== Amino acids and biogenic amines in bone marrow plasma of macaques during Plasmodium knowlesi infection ==

Iliac crest bone marrow aspirates were taken from macaques, mostly long-tailed macaques (Macaca fascicularis), at several time points after inoculation with Plasmodium knowlesi sporozoites and at necropsy. The aspirates were centrifuged to obtain marrow plasma. Amino acids and biogenic amines were quantified by liquid chromatography tandem mass spectrometry with a targeted kit.

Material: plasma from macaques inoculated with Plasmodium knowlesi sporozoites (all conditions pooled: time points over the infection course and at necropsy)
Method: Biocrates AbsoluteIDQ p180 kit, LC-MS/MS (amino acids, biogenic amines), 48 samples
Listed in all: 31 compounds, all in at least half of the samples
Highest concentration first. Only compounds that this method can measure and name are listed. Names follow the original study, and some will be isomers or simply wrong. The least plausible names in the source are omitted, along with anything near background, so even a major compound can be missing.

Glutamine; Proline; Alanine; Glutamic acid; Valine; Lysine; Taurine; Leucine; Serine; Histidine; Isoleucine; Arginine; Threonine; Creatinine; Ornithine; Aspartic acid; Phenylalanine; Tryptophan; Asparagine; Tyrosine; Citrulline; Carnosine; Spermidine; Spermine; 2-Aminoadipic acid; Kynurenine; Dopamine; ADMA; SDMA; Methionine sulfoxide.
Serotonin.

Glutamine, proline and alanine lead the list, with glutamate and taurine also high. Aspartic acid and the polyamines spermidine and spermine are detected, as are small amounts of serotonin and dopamine; platelets store serotonin. Aspirates mix marrow fluid with peripheral blood and can release contents from damaged cells, so the marrow plasma includes some material from cells.